**Lipids of human metastatic triple-negative breast cancer patient-derived xenograft tumours from mice (negative-mode LC-MS)**

A human metastatic triple-negative breast cancer was grown as a patient-derived xenograft in immunodeficient NSG mice, then excised and flash-frozen. Lipids were extracted with methyl tert-butyl ether and profiled by reversed-phase LC-MS in negative ion mode. This frozen tissue is the reference for the chick membrane and tissue slice models.

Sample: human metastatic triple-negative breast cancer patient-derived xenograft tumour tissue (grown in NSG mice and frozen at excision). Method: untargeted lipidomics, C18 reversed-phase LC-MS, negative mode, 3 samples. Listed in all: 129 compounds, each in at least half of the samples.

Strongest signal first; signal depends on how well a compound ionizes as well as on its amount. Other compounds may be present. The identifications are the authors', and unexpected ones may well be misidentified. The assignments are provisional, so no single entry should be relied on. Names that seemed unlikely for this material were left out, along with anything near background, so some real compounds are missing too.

PC 16:0_18:1
PC 18:0_20:4
PC 18:1_18:1
PC 16:0_20:4
PC 16:0_16:1
PC 18:0_18:1
PC 16:0_18:2
PC 14:0_18:1
PC 16:0_16:0
PC 18:0_18:2
PC 16:0_20:3
PI 18:0_20:4
PG 18:0_18:1
Cer 18:1;O2/24:0
PE 18:0_22:6
PC 18:0_20:3
PE 18:1_20:4
Cer 18:1;O2/16:0
PC 14:0_16:0
PE 16:0_18:2
Cer 18:1;O2/24:1
PE 18:0_20:4
PC 16:1_16:1
PE 16:0_22:4
PC 18:1_18:2
PE 18:1_18:2
PC 16:0_18:0
PC 18:0_22:6
PE 18:0_18:2
PE 16:0_22:6
PE 18:0_18:1
PC 16:0_22:4
PC 18:1_20:3
PE 16:0_18:1
Cer 18:1;O2/22:0
PE 16:0_20:4
PG 16:0_18:1
PC O-16:1_20:4
PE O-16:1_20:4
Cer 18:1;O2/18:0
PG 18:1_18:1
LPC 18:0
PC 17:0_18:1
PC 18:2_18:2
PC 16:0_17:1
PC 18:0_22:4
PE 16:1_18:2
PC 18:1_20:1
PC O-16:1_18:1
Cer 18:1;O2/23:0
PC 16:1_18:2
PE 18:0_20:3
PE O-18:1_20:4
LPC 16:0
PE 18:0_22:5
PE 18:1_22:4
PE O-16:1_22:6
PI 16:0_20:4
PC 14:0_16:1
Cer 18:1;O2/20:0
PC O-18:1_16:0
PC 15:0_16:0
PC O-16:1_16:0
PC 16:0_17:0
PC O-16:1_18:2
PE 18:1_22:6
PC O-16:0_20:4
PI 18:1_20:4
PE O-16:1_22:4
PE 18:0_22:4
PI 16:0_18:1
PC 17:0_20:4
PG 18:1_18:2
PI 18:0_18:2
PC 17:0_18:2
PC O-18:0_20:4
PE O-16:1_18:1
PC O-18:1_20:4
PE O-18:1_22:6
PC O-18:1_18:1
PC 18:1_22:4
PE O-16:1_20:3
PC 15:0_18:0
PI 18:0_22:6
PC O-16:0_16:0
HexCer 18:1;O2/16:0
PI 16:0_20:3
PE O-18:1_22:5
PI 18:0_18:1
PE 16:0_16:1
PC 18:0_18:0
PC 14:0_14:0
PC O-18:1_20:3
PE O-18:1_18:1
LPC 18:1
PG 18:1_22:6
PE O-18:1_22:4
PE 18:0_20:2
CL 18:1_18:1_18:2_18:2
PI 16:0_22:6
PI 18:0_22:4
PC O-16:0_18:2
PI 16:0_18:2
PC O-16:0_22:6
LPE 18:0
PC O-16:0_20:3
CL 18:1_18:1_18:1_18:2
PE O-18:1_20:3
PG 18:1_20:4
PG 16:0_16:0
PG 16:0_18:2
CL 18:1_18:2_18:2_18:2
PC O-16:0_22:4
Cer 18:0;O2/16:0
LPE 20:4
PG 16:1_18:1
LPC O-18:1
PC O-18:0_18:1
LPC 20:4
HexCer 18:1;O2/24:0
HexCer 18:1;O2/24:1
CL 18:2_18:2_18:2_18:2
LPC 18:2
PE 16:1_20:4
PE O-16:1_16:0
PC O-18:1_18:2
PE 16:0_18:0
PE O-18:0_22:4
PE O-18:0_20:4

Diacyl phosphatidylcholines such as PC 16:0_18:1 and arachidonate-containing PC 18:0_20:4 lead the list. They are followed by a phosphatidylinositol, a phosphatidylglycerol, phosphatidylethanolamines and ceramides with 24:0 and 16:0 chains. Ranking reflects negative-mode signal, which differs strongly between lipid classes. The tumour contains mouse stromal cells alongside the human cancer cells.